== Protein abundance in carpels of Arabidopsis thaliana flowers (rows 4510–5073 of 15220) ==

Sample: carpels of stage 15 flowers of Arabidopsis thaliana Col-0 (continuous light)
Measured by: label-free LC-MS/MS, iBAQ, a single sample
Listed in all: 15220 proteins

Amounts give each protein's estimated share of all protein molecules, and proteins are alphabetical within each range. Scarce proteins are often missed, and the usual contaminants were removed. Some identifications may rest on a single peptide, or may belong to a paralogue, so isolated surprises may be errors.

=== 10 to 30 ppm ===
gene name	description
A3G2XYLT	Anthocyanidin 3-O-glucoside 2'''-O-xylosyltransferase
ABCC1	ABC transporter C family member 1
ABCG13	ABC transporter G family member 13
ABCI20	ABC transporter I family member 20
ABIL1	Protein ABIL1
ACA10	Calcium-transporting ATPase 10, plasma membrane-type
ACA11	Putative calcium-transporting ATPase 11, plasma membrane-type
ACD11	Accelerated cell death 11
ACER	Alkaline ceramidase
ACL5	Thermospermine synthase ACAULIS5
ADT2	Arogenate dehydratase/prephenate dehydratase 2, chloroplastic
AGD12	ADP-ribosylation factor GTPase-activating protein AGD12
AGD6	Probable ADP-ribosylation factor GTPase-activating protein AGD6
AHL14	AT-hook motif nuclear-localized protein 14
AIR9	187-kDa microtubule-associated protein AIR9
AK2	Aspartokinase 2, chloroplastic
AMC1	Metacaspase-1
APP2	Aminopeptidase P2
ARAC1	Rac-like GTP-binding protein ARAC1
ARC5	Dynamin-like protein ARC5
ARC6	Protein ACCUMULATION AND REPLICATION OF CHLOROPLASTS 6, chloroplastic
ARID6	AT-rich interactive domain-containing protein 6
ARL2	ADP-ribosylation factor-like protein 2
ASB1	Anthranilate synthase beta subunit 1, chloroplastic
ASIL2	Trihelix transcription factor ASIL2
At1g02370	Pentatricopeptide repeat-containing protein At1g02370, mitochondrial
At1g03280	TFIIE-alpha 1
At1g03760	Prefoldin chaperone subunit family protein
At1g03900	Uncharacterized protein At1g03900
At1g04200	Dymeclin
At1g04420	Aldo/keto reducatase family protein
At1g05730	FAM136A-like protein (DUF842)
At1g06690	Uncharacterized oxidoreductase At1g06690, chloroplastic
At1g07970	Cytochrome B561, amino-terminal protein
At1g07990	Uncharacterized protein At1g07990
At1g09920	TRAF-type domain-containing protein
At1g11240	Ribosomal RNA-processing protein 17
At1g12800	Uncharacterized protein At1g12800
At1g12850	At1g12850/F13K23_8
At1g14620	Large ribosomal subunit protein mL46
At1g14890	Plant invertase/pectin methylesterase inhibitor superfamily protein
At1g15730	At1g15730/F7H2_7
At1g18700	DNAJ heat shock N-terminal domain-containing protein
At1g19110	Inter-alpha-trypsin inhibitor heavy chain-like protein
At1g20680	Transport/golgi organization-like protein (DUF833)
At1g21670	(thale cress) hypothetical protein
At1g21770	Acyl-CoA N-acyltransferases (NAT) superfamily protein
At1g22970	Cyclin-D1-binding protein
At1g23750	F5O8.30 protein
At1g26450	Carbohydrate-binding X8 domain-containing protein
AT1G27540	
At1g27900	Probable pre-mRNA-splicing factor ATP-dependent RNA helicase DEAH4
At1g28680	(thale cress) hypothetical protein
At1g30130	At1g30130
At1g31830	Probable polyamine transporter At1g31830
At1g33780	Electron transporter, putative (DUF179)
AT1G34220	
AT1G36390	
AT1G42470	
At1g43860	At1g43860
At1g43910	AAA-ATPase At1g43910
At1g44820	At1g44820
At1g48090	Calcium-dependent lipid-binding family protein
At1g48100	Polygalacturonase At1g48100
At1g48110	Uncharacterized protein At1g48110
AT1G48550	
At1g51560	CREG-like beta-barrel domain-containing protein
At1g53400	AT1G53400 protein
At1g54220	Dihydrolipoyllysine-residue acetyltransferase component 3 of pyruvate dehydrogenase complex, mitochondrial
At1g55360	Uncharacterized protein At1g55360
At1g58430	GDSL esterase/lipase At1g58430
At1g61670	Lung seven transmembrane receptor family protein
AT1G61990	
At1g63010	SPX domain-containing membrane protein At1g63010
At1g63610	Uncharacterized protein
At1g65220	W2 domain-containing protein
At1g65900	Plant/protein
At1g65985	Uncharacterized protein At1g65985
At1g66080	Uncharacterized protein
At1g66130	NAD(P)-binding Rossmann-fold superfamily protein
At1g70570	Anthranilate phosphoribosyltransferase
At1g71350	At1g71350
At1g71430	Uncharacterized protein
At1g72960	Protein ROOT HAIR DEFECTIVE 3 homolog 1
At1g76440	(thale cress) hypothetical protein
At1g76965	Uncharacterized protein
At1g77520	At1g77520
AT1G79070	
At1g80890	(thale cress) hypothetical protein
At2g01190	AT2G01190 protein
At2g01220	Uncharacterized protein At2g01220
At2g03270	DNA helicase
At2g04865	Protein MAIN-LIKE 2
At2g16660	(thale cress) hypothetical protein
AT2G17240	
At2g18910	Hydroxyproline-rich glycoprotein family protein
At2g19000	At2g19000
At2g19490	DNA repair protein recA homolog 3, mitochondrial
At2g19680	Copia-like retroelement pol polyprotein
At2g19780	Cell wall hydroxyproline-rich glycoprotein
At2g21440	Expressed protein
At2g23900	Putative polygalacturonase
At2g23940	Transmembrane protein
At2g25670	(thale cress) hypothetical protein
At2g26210	Uncharacterized protein At2g26210
At2g26680	Expressed protein
At2g26780	ARM repeat superfamily protein
At2g28450	Zinc finger CCCH domain-containing protein 24
At2g30720	Uncharacterized protein At2g30720
At2g35920	DExH-box ATP-dependent RNA helicase DExH1
At2g36325	GDSL esterase/lipase At2g36325
At2g38090	Duplicated homeodomain-like superfamily protein
At2g38610	KH domain-containing protein At2g38610
At2g39750	Probable methyltransferase PMT11
At2g39805	Protein YIP
At2g42230	TBCC domain-containing protein 1
At2g43630	Nucleusenvelope protein
At2g44230	At2g44230/F4I1.4
At2g44730	Alcohol dehydrogenase transcription factor Myb/SANT-like family protein
At2g46150	Late embryogenesis abundant protein LEA-2 subgroup domain-containing protein
At2g46230	At2g46230/T3F17.12
At2g47250	Probable pre-mRNA-splicing factor ATP-dependent RNA helicase DEAH3
At3g01185	Prolamin-like protein (DUF784)
At3g01790	At1g01640
At3g02220	Small acidic-like protein
At3g04470	Uncharacterized protein At3g04470
At3g04820	Pseudouridine synthase family protein
At3g05900	Uncharacterized protein
At3g07570	Cytochrome b561 and DOMON domain-containing protein At3g07570
At3g07820	Polygalacturonase
At3g08910	J domain-containing protein
At3g09890	(thale cress) hypothetical protein
At3g10020	Plant/protein
At3g10250	Histidine-tRNA ligase
AT3G10460	
At3g10840	Alpha/beta-Hydrolases superfamily protein
AT3G11450	
At3g11560	Uncharacterized protein At3g11560
At3g12080	Uncharacterized protein At3g12080
At3g12210	(thale cress) hypothetical protein
At3g12345	(thale cress) hypothetical protein
At3g13230	At3g13230
At3g13510	(thale cress) hypothetical protein
At3g13845	(thale cress) hypothetical protein
At3g13940	DNA binding / DNA-directed RNA polymerase
At3g15180	ARM repeat superfamily protein
At3g15290	(thale cress) hypothetical protein
AT3G15690	
At3g16150	Probable isoaspartyl peptidase/L-asparaginase 2
At3g16200	DNA-directed RNA polymerase subunit beta
At3g16760	At3g16760
At3g19000	2-oxoglutarate (2OG) and Fe(II)-dependent oxygenase superfamily protein
At3g19240	Dem protein
At3g20680	(thale cress) hypothetical protein
At3g22860	Eukaryotic translation initiation factor 3 subunit C
At3g22980	Elongation factor-like 1
AT3G23700	
At3g23900	RNA recognition motif (RRM)-containing protein
At3g26990	At3g26990
At3g27200	At3g27200
At3g28700	Protein arginine methyltransferase NDUFAF7
At3g33530	Transducin family protein / WD-40 repeat family protein
AT3G49990	
At3g50370	Uncharacterized protein
At3g51070	Probable methyltransferase PMT27
AT3G51610	
At3g52220	(thale cress) hypothetical protein
At3g52390	At3g52390
AT3G54200	
At3g55252	S-protein homolog
At3g56060	Glucose-methanol-choline oxidoreductase N-terminal domain-containing protein
AT3G56610	
At3g57940	RNA cytidine acetyltransferase 2
At3g58600	Adaptin ear-binding coat-associated protein 1 NECAP-1
At3g59780	Rhodanese/Cell cycle control phosphatase superfamily protein
At3g59845	Zinc-binding dehydrogenase family protein
AT3G59870	
At3g60810	(thale cress) hypothetical protein
At3g62110	AT3g62110
At3g62140	FAM192A/Fyv6 N-terminal domain-containing protein
At3g62240	Putative zinc-finger protein
At3g63000	NPL4-like protein 1
At3g63260	non-specific serine/threonine protein kinase
At4g01410	At4g01410
At4g01560	MEE49
At4g04180	P-loop containing nucleoside triphosphate hydrolases superfamily protein
At4g07390	Mannose-P-dolichol utilization defect 1 protein homolog 2
At4g08280	Glutaredoxin-like protein
At4g09340	Uncharacterized protein AT4g09340
At4g09520	Uncharacterized protein AT4g09520
At4g10100	Molybdopterin synthase sulfur carrier subunit
At4g10280	(thale cress) hypothetical protein
At4g10955	GDSL esterase/lipase At4g10955
At4g10970	Ribosome maturation factor
At4g13230	Uncharacterized protein At4g13230
At4g14360	Probable methyltransferase PMT3
At4g16380	Heavy metal transport/detoxification superfamily protein
At4g20150	Excitatory amino acid transporter
At4g20320	CTP synthase (glutamine hydrolyzing)
At4g22690	Putative cytochrome P450 protein
At4g23885	Uncharacterized protein
At4g24730	Manganese-dependent ADP-ribose/CDP-alcohol diphosphatase
At4g24805	(thale cress) hypothetical protein
At4g25770	(thale cress) hypothetical protein
At4g27120	DDRGK domain-containing protein 1
At4g27700	Rhodanese-like domain-containing protein 14, chloroplastic
At4g28400	Probable protein phosphatase 2C 58
At4g30310	FGGY carbohydrate kinase domain-containing protein
At4g31210	DNA topoisomerase
At4g32590	2Fe-2S ferredoxin-type domain-containing protein
At4g32610	Copper ion binding protein
At4g33480	At4g33480
At4g34290	(thale cress) hypothetical protein
At4g34480	Glucan endo-1,3-beta-glucosidase 7
At4g36440	G-protein coupled receptor
At4g39970	Haloacid dehalogenase-like hydrolase domain-containing protein At4g39970
At5g01800	Pulmonary surfactant-associated protein B
At5g04047	S-protein homolog
At5g04060	Probable methyltransferase PMT7
At5g07830	Heparanase-like protein 1
At5g08315	Defensin-like protein 22
At5g10020	Probable inactive receptor kinase At5g10020
At5g10060	Uncharacterized protein At5g10060
At5g11730	At5g11730
At5g12240	Uncharacterized protein
At5g13140	Pollen Ole e 1 allergen and extensin family protein
At5g14050	U3 small nucleolar RNA-associated protein 18 homolog
At5g14150	DUF642 domain-containing protein
At5g14600	tRNA (adenine(58)-N(1))-methyltransferase
At5g14720	Uncharacterized protein At5g14720
At5g15110	Probable pectate lyase 19
At5g15980	Small ribosomal subunit protein mS81 (rPPR8)
At5g17510	Glutamine-rich protein
At5g19050	Uncharacterized protein
At5g19130	GPI transamidase component family protein / Gaa1-like family protein
At5g19630	Alpha/beta-Hydrolases superfamily protein
At5g19680	Protein phosphatase 1 regulatory inhibitor subunit PPP1R7 homolog
At5g20200	Nucleoporin-like protein
At5g20600	AT5g20600/F7C8_190
At5g22100	Probable RNA 3'-terminal phosphate cyclase-like protein
At5g23035	Defensin-like protein 267
AT5G23760	
At5g24260	At5g24260
At5g24810	ABC1 family protein
At5g24940	Probable protein phosphatase 2C 71
At5g25040	Probable folate-biopterin transporter 5
At5g27670	Probable histone H2A.5
At5g27990	Pre-rRNA-processing protein TSR2
AT5G38600	
At5g38640	Translation initiation factor eIF2B subunit delta
AT5G40660	
AT5G42070	
AT5G42150	
At5g42470	BRISC and BRCA1-A complex member 2
AT5G43100	
At5g45160	Protein ROOT HAIR DEFECTIVE 3 homolog 2
At5g47840	Adenylate kinase 2, chloroplastic
At5g48440	FAD-dependent oxidoreductase domain-containing protein 1
At5g48680	At5g48680
At5g49530	SIN-like family protein
At5g49540	ER membrane protein complex subunit 6
At5g50150	AT5G50150 protein
AT5G50310	
At5g51180	DUF676 domain-containing protein
At5g52410	Oxidoreductase/transition metal ion-binding protein
At5g53800	Uncharacterized protein
At5g53860	Uncharacterized protein At5g53860
At5g55670	(thale cress) hypothetical protein
At5g59730	Exocyst subunit Exo70 family protein
At5g63280	(thale cress) hypothetical protein
At5g64090	Hyccin
At5g64380	fructose-bisphosphatase
At5g64680	Mediator-associated protein 2
AT5G64910	
At5g67610	Transmembrane protein (DUF2215)
ATHB-9	Homeobox-leucine zipper protein ATHB-9
AVT3A	Amino acid transporter AVT3A
BETAC-AD	Beta-adaptin-like protein C
BGAL3	Beta-galactosidase 3
BHLH128	Transcription factor bHLH128
BHLH81	Transcription factor bHLH81
BIG	Auxin transport protein BIG
BIG2	Brefeldin A-inhibited guanine nucleotide-exchange protein 2
BOR3	Probable boron transporter 3
BRI1	Protein BRASSINOSTEROID INSENSITIVE 1
BSH	Chromatin structure-remodeling complex protein BSH
BSK7	Serine/threonine-protein kinase BSK7
CAD8	Cinnamyl alcohol dehydrogenase 8
CALS3	Callose synthase 3
CAMTA5	Calmodulin-binding transcription activator 5
CB5LP	Cytochrome B5-like protein
CBP60B	Calmodulin-binding protein 60 B
CBSDUF1	DUF21 domain-containing protein At4g14240
CDKB1-1	Cyclin-dependent kinase B1-1
CDKB2-1	Cyclin-dependent kinase B2-1
CESA1	Cellulose synthase A catalytic subunit 1 [UDP-forming]
CHLG	Chlorophyll synthase, chloroplastic
CHMP1B	ESCRT-related protein CHMP1B
CID12	Polyadenylate-binding protein-interacting protein 12
CKB1	Casein kinase II subunit beta-1
CLPX3	CLP protease regulatory subunit CLPX3, mitochondrial
COG2	Conserved oligomeric Golgi complex subunit 2
CPFTSY	Cell division protein FtsY homolog, chloroplastic
CPK1	Calcium-dependent protein kinase 1
CPK13	Calcium-dependent protein kinase 13
CPL1	RNA polymerase II C-terminal domain phosphatase-like 1
CPP1	Protein CHAPERONE-LIKE PROTEIN OF POR1, chloroplastic
CuAOzeta	Amine oxidase [copper-containing] zeta, peroxisomal
CUV	Pre-mRNA-splicing factor ATP-dependent RNA helicase DEAH7
CYP77A4	Cytochrome P450 77A4
CYP86C1	
CYP98A3	Cytochrome P450 98A3
CYSD2	Bifunctional L-3-cyanoalanine synthase/cysteine synthase D2
D2HGDH	D-2-hydroxyglutarate dehydrogenase, mitochondrial
DER2.1	Derlin-2.1
DGAT3	Diacylglycerol O-acyltransferase 3
DGS1	Protein DGS1, mitochondrial
DHDPS1	4-hydroxy-tetrahydrodipicolinate synthase 1, chloroplastic
DPMS1	Dolichol-phosphate mannosyltransferase subunit 1
DRB1	Double-stranded RNA-binding protein 1
DUF7	DUF724 domain-containing protein 7
DXO1	NAD-capped RNA hydrolase DXO1
EB1A	Microtubule-associated protein RP/EB family member 1A
EDD1	Glycine--tRNA ligase, chloroplastic/mitochondrial 2
EDS1	Protein EDS1
EGY2	Probable zinc metalloprotease EGY2, chloroplastic
ELI5	Phenylacetaldehyde synthase
ELP2	Elongator complex protein 2
EMB86	Alanine--tRNA ligase, chloroplastic/mitochondrial
ENAP1	Trihelix transcription factor ENAP1
ENDO1	Endonuclease 1
ERD3	Probable methyltransferase PMT21
ERECTA	LRR receptor-like serine/threonine-protein kinase ERECTA
ESFL9	EMBRYO SURROUNDING FACTOR 1-like protein 9
ETG1	Mini-chromosome maintenance complex-binding protein
EXL1	Protein EXORDIUM-like 1
FES1	Protein FRIGIDA-ESSENTIAL 1
FHY3	Protein FAR-RED ELONGATED HYPOCOTYL 3
FIB2	rRNA 2'-O-methyltransferase fibrillarin 2
FIE	Polycomb group protein FERTILIZATION-INDEPENDENT ENDOSPERM
FKBP16-4	Peptidyl-prolyl cis-trans isomerase FKBP16-4, chloroplastic
FKBP42	Peptidyl-prolyl cis-trans isomerase FKBP42
FOLB2	Dihydroneopterin aldolase 2
FTRA2	Ferredoxin-thioredoxin reductase subunit A2, chloroplastic
FTSH12	ATP-dependent zinc metalloprotease FTSH 12, chloroplastic
G6PD2	Glucose-6-phosphate 1-dehydrogenase 2, chloroplastic
GAPC2	Glyceraldehyde-3-phosphate dehydrogenase GAPC2, cytosolic
GAPCP2	Glyceraldehyde-3-phosphate dehydrogenase GAPCP2, chloroplastic
GASA1	Gibberellin-regulated protein 1
GAUT11	Hexosyltransferase GAUT11
GAUT4	Probable galacturonosyltransferase 4
GCP3	Gamma-tubulin complex component 3
GGT1	Glutathione hydrolase 1
GID8	Protein GID8 homolog
GIP1L	GBF-interacting protein 1-like
GN	ARF guanine-nucleotide exchange factor GNOM
GPAT6	Glycerol-3-phosphate 2-O-acyltransferase 6
GPX3	Probable glutathione peroxidase 3, mitochondrial
GRP17	Tapetal oleosin GRP-17
GRXS14	Monothiol glutaredoxin-S14, chloroplastic
GUN4	Tetrapyrrole-binding protein, chloroplastic
HCAR	7-hydroxymethyl chlorophyll a reductase, chloroplastic
HCF164	Thioredoxin-like protein HCF164, chloroplastic
HGL1	
HHL1	Protein HHL1, chloroplastic
HIPP39	Heavy metal-associated isoprenylated plant protein 39
HPD	4-hydroxyphenylpyruvate dioxygenase
HSP90-1	Heat shock protein 90-1
HUA1	Zinc finger CCCH domain-containing protein 37
ICDH	Peroxisomal isocitrate dehydrogenase [NADP]
IMK3	Probable leucine-rich repeat receptor-like protein kinase IMK3
IMPDH	Inosine-5'-monophosphate dehydrogenase 1
IPK2a	Inositol polyphosphate multikinase alpha
IQM3	IQ domain-containing protein IQM3
ISCA	Iron-sulfur assembly protein IscA, chloroplastic
ISPE	4-diphosphocytidyl-2-C-methyl-D-erythritol kinase, chloroplastic
JOX2	Jasmonate-induced oxygenase 2
KEA1	K(+) efflux antiporter 1, chloroplastic
KEA2	K(+) efflux antiporter 2, chloroplastic
KEG	E3 ubiquitin-protein ligase KEG
KEU	SNARE-interacting protein KEULE
KIN13A	Kinesin-like protein KIN-13A
KIN14E	Kinesin-like protein KIN-14E
KO	Ent-kaurene oxidase, chloroplastic
KU70	ATP-dependent DNA helicase 2 subunit KU70
LHT2	Lysine histidine transporter 2
LSF1	Phosphoglucan phosphatase LSF1, chloroplastic
LSF2	Phosphoglucan phosphatase LSF2, chloroplastic
LSMT-L	[Fructose-bisphosphate aldolase]-lysine N-methyltransferase, chloroplastic
LTD	Protein LHCP TRANSLOCATION DEFECT
MAD1	Mitotic spindle checkpoint protein MAD1
MAG5	Protein transport protein SEC16A homolog
MBD4	Methyl-CpG-binding domain-containing protein 4
MED27	Mediator of RNA polymerase II transcription subunit 27
MED4	Mediator of RNA polymerase II transcription subunit 4
MEMB11	Membrin-11
MFDX1	Adrenodoxin-like protein 1, mitochondrial
MFL1	Protein MITOFERRINLIKE 1, chloroplastic
MitHPPK/DHPS	Folate synthesis bifunctional protein, mitochondrial
MNS1	Mannosyl-oligosaccharide 1,2-alpha-mannosidase MNS1
MNS3	Mannosyl-oligosaccharide 1,2-alpha-mannosidase MNS3
MORF3	Multiple organellar RNA editing factor 3, mitochondrial
MSL1	Mechanosensitive ion channel protein 1, mitochondrial
MSRB5	Peptide methionine sulfoxide reductase B5
MSSP2	Monosaccharide-sensing protein 2
MURE	UDP-N-acetylmuramoyl-L-alanyl-D-glutamate--2,6-diaminopimelate ligase MurE homolog, chloroplastic
MVP1	Inactive GDSL esterase/lipase-like protein 25
MYB21	Transcription factor MYB21
NAGLU	Alpha-N-acetylglucosaminidase
NDB1	External alternative NAD(P)H-ubiquinone oxidoreductase B1, mitochondrial
NERD	Zinc finger CCCH domain-containing protein 19
NFD2	Protein NUCLEAR FUSION DEFECTIVE 2
NMT2	Phosphoethanolamine N-methyltransferase 2
NMT3	Phosphoethanolamine N-methyltransferase 3
NOB1	RNA-binding NOB1-like protein
NOC4	Protein NUCLEOLAR COMPLEX ASSOCIATED 4
NPSN13	Novel plant SNARE 13
NRPC2	DNA-directed RNA polymerase III subunit 2
NSP4	Thiohydroximate-O-sulfate sulfur/sulfate-lyase (nitrile-forming) NSP4
NTL9	Protein NTM1-like 9
NUDT14	Nudix hydrolase 14, chloroplastic
NUG2	Nuclear/nucleolar GTPase 2
NUP107	Nuclear pore complex protein NUP107
NUP214	Nuclear pore complex protein NUP214
OEP21B	Outer envelope pore protein 21B, chloroplastic
OEP61	Outer envelope protein 61
OFUT1	O-fucosyltransferase 1
OSCA1.2	Hyperosmolality-gated Ca2+ permeable channel 1.2
OVA4	Tryptophan--tRNA ligase, chloroplastic/mitochondrial
PAP1	Probable plastid-lipid-associated protein 1, chloroplastic
PAP18	Purple acid phosphatase 18
PAP22	Purple acid phosphatase 22
PAPS1	Nuclear poly(A) polymerase 1
PATROL1	Protein unc-13 homolog
PCO3	Plant cysteine oxidase 3
PDK	[Pyruvate dehydrogenase (acetyl-transferring)] kinase, mitochondrial
PDP1	PWWP domain-containing protein 1
PDP2	PWWP domain-containing protein 2
PDPK1	3-phosphoinositide-dependent protein kinase 1
PER22	Peroxidase 22
PER41	Peroxidase 41
PER66	Peroxidase 66
PEX11A	Peroxisomal membrane protein 11A
PFK1	ATP-dependent 6-phosphofructokinase 1
PFK7	ATP-dependent 6-phosphofructokinase 7
PGRL1B	PGR5-like protein 1B, chloroplastic
PHT2-1	Inorganic phosphate transporter 2-1, chloroplastic
PIR	Protein PIR
PIRL4	Plant intracellular Ras-group-related LRR protein 4
PKP3	Plastidial pyruvate kinase 3, chloroplastic
PME43	Putative pectinesterase/pectinesterase inhibitor 43
PME46	Probable pectinesterase/pectinesterase inhibitor 46
PMEI1	Pectinesterase inhibitor 1
PNSL4	Photosynthetic NDH subunit of lumenal location 4, chloroplastic
POLA	DNA polymerase alpha catalytic subunit
POLA3	
POLD2	DNA polymerase delta small subunit
POSF21	Probable transcription factor PosF21
PP2A3	Serine/threonine-protein phosphatase PP2A-3 catalytic subunit
PP7	Serine/threonine-protein phosphatase 7
PPAN	Peter Pan-like protein
PPD6	PsbP domain-containing protein 6, chloroplastic
PRA1D	PRA1 family protein D
PRS1	Ribose-phosphate pyrophosphokinase 1, chloroplastic
PSD	Exportin-T
PTAC14	Protein PLASTID TRANSCRIPTIONALLY ACTIVE 14
PTAC3	
PTAC6	PLASTID TRANSCRIPTIONALLY ACTIVE protein 6, chloroplastic
PUB4	U-box domain-containing protein 4
PVA41	Vesicle-associated protein 4-1
PWP2	Periodic tryptophan protein 2
RABA1D	Ras-related protein RABA1d
RABD1	Ras-related protein RABD1
RABE1D	Ras-related protein RABE1d
RANBPM	Ran-binding protein M homolog
RAP74	Transcription initiation factor IIF subunit alpha
RBM25	RNA-binding motif protein 25
RH27	DEAD-box ATP-dependent RNA helicase 27
RH9	DEAD-box ATP-dependent RNA helicase 9, mitochondrial
RIBA2	Monofunctional riboflavin biosynthesis protein RIBA 2, chloroplastic
RLP4	Receptor-like protein 4
RPL10B	Large ribosomal subunit protein uL16y
RPL13AC	Large ribosomal subunit protein uL13x
RPL35C	Large ribosomal subunit protein uL29x
RPN2B	26S proteasome non-ATPase regulatory subunit 1 homolog B
RPN8B	26S proteasome non-ATPase regulatory subunit 7 homolog B
rps2	Small ribosomal subunit protein uS2c
RPS2D	Small ribosomal subunit protein uS5w
RPS4D	Small ribosomal subunit protein eS4x
RRC1	Protein RRC1
RRP44A	Exosome complex exonuclease RRP44 homolog A
RRP45B	Exosome complex component RRP45B
RTNLB6	Reticulon-like protein B6
SAMC1	S-adenosylmethionine carrier 1, chloroplastic/mitochondrial
SCD2	Coiled-coil domain-containing protein SCD2
SCPL43	Serine carboxypeptidase-like 43
SDN1	Small RNA degrading nuclease 1
SGT1A	Protein SGT1 homolog A
SH3P3	SH3 domain-containing protein 3
SHL	Chromatin remodeling protein SHL
SHM7	Serine hydroxymethyltransferase 7
SIP1-1	Aquaporin SIP1-1
SKIP16	F-box protein SKIP16
SLD1	Delta(8)-fatty-acid desaturase 1
SMC2-1	Structural maintenance of chromosomes protein 2-1
SNL2	Paired amphipathic helix protein Sin3-like 2
SPL9	Squamosa promoter-binding-like protein 9
SPY	Probable UDP-N-acetylglucosamine--peptide N-acetylglucosaminyltransferase SPINDLY
SQS1	Squalene synthase 1
STIPL1	Septin and tuftelin-interacting protein 1 homolog 1
STL2	Probable glycosyltransferase STELLO2
STY46	Serine/threonine-protein kinase STY46
SUB	Protein STRUBBELIG
SWA2	Protein SLOW WALKER 2
SWAP1	SUPPRESSOR-OF-WHITE-APRICOT/SURP RNA-binding domain containing protein 1
SWC4	SWR1-complex protein 4
SYNO	Asparagine--tRNA ligase, chloroplastic/mitochondrial
SYP51	Syntaxin-51
SYP61	Syntaxin-61
TAF5	Transcription initiation factor TFIID subunit 5
TAT	Tyrosine aminotransferase
TATA	Sec-independent protein translocase protein TATA, chloroplastic
TBL26	Protein trichome birefringence-like 26
TCP7	Transcription factor TCP7
TFCE	Tubulin-folding cofactor E
TGA6	Transcription factor TGA6
THO5B	THO complex subunit 5B
TIM14-2	Mitochondrial import inner membrane translocase subunit TIM14-2
TMN2	Transmembrane 9 superfamily member 2
TOM2A	Tobamovirus multiplication protein 2A
TON1A	Protein TONNEAU 1a
TON2	Probable serine/threonine-protein phosphatase 2A regulatory subunit B'' subunit TON2
TOPP8	Serine/threonine-protein phosphatase PP1 isozyme 8
TPC1	Two pore calcium channel protein 1
TRE1	Trehalase
TSBtype2	
TYRAAT2	Arogenate dehydrogenase 2, chloroplastic
TYW1	S-adenosyl-L-methionine-dependent tRNA 4-demethylwyosine synthase
UBA2B	UBP1-associated protein 2B
UBC6	Ubiquitin-conjugating enzyme E2 6
UBP26	Ubiquitin carboxyl-terminal hydrolase 26
UGT72B1	UDP-glycosyltransferase 72B1
UGT75C1	UDP-glycosyltransferase 75C1
UGT75D1	UDP-glycosyltransferase 75D1
UPF2	Regulator of nonsense transcripts UPF2
URT1	UTP:RNA uridylyltransferase 1
VAMP714	Vesicle-associated membrane protein 714
VHA-E3	V-type proton ATPase subunit E3
VPS26A	Vacuolar protein sorting-associated protein 26A
VPS33	Vacuolar protein-sorting-associated protein 33 homolog
VPS35A	Vacuolar protein sorting-associated protein 35A
VPS35C	Vacuolar protein sorting-associated protein 35C
VPS41	Vacuolar protein sorting-associated protein 41 homolog
VPS54	Vacuolar protein sorting-associated protein 54, chloroplastic
VRN1	B3 domain-containing transcription factor VRN1
VSR2	Vacuolar-sorting receptor 2
WAVH2	Probable E3 ubiquitin-protein ligase WAVH2
WDR26	WD repeat-containing protein 26 homolog
WEB1	Protein WEAK CHLOROPLAST MOVEMENT UNDER BLUE LIGHT 1
WLIN2A	LIM domain-containing protein WLIM2a
XTH11	Probable xyloglucan endotransglucosylase/hydrolase protein 11
YLS8	Thioredoxin-like protein YLS8
ZFN2	Zinc finger CCCH domain-containing protein 26
ZHD4	Zinc-finger homeodomain protein 4